== Lipid changes in whole Arabidopsis thaliana Col-0 seedlings after 24 h on 200 mM NaCl ==

Ten-day-old wild-type Arabidopsis seedlings were transferred to half-strength MS agar with or without 200 mM NaCl. Whole seedlings were harvested 24 h later and their lipids profiled by reverse-phase LC-MS in positive ion mode. Salt at this concentration imposes both osmotic and ionic stress, which is known to remodel membrane and storage lipids.

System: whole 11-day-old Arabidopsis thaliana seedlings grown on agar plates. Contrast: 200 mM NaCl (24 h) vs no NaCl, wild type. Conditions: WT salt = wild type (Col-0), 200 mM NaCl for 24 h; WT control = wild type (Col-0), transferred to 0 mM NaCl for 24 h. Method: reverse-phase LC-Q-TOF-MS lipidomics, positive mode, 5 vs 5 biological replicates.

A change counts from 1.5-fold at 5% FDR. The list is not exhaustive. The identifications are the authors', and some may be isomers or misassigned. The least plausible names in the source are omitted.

Of 114 compounds compared, 13 were higher and 6 lower in “WT salt” than in “WT control”.

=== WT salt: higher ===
molecule	fold_change	replicates_agreeing
TG 56:5	6.3x	2/2
TG 52:7	3.1x	5/5
TG 54:4	2.9x	5/5
TG 50:4	2.4x	2/2
TG 50:5	2.2x	5/5
TG 50:1	2.1x	5/5
TG 52:3	2x	5/5
PG 34:3	2x	5/5
TG 54:9	1.7x	5/5
PC 34:6	1.6x	5/5
SiGlcSE 18:1	1.6x	5/5
TG 54:5	1.6x	5/5
TG 54:8	1.6x	5/5

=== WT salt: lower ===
name	fold_change	replicates_agreeing
PC 36:3	2x	5/5
SQDG 34:1	1.9x	5/5
MGDG 34:4	1.8x	5/5
DG 36:2	1.8x	5/5
MGDG 34:5	1.5x	5/5
DGDG 36:2	1.5x	5/5

Most of the species that rise are triacylglycerols, several of them highly unsaturated. A few chloroplast galactolipids and sulfolipids, such as MGDG 34:4, MGDG 34:5 and SQDG 34:1, fall.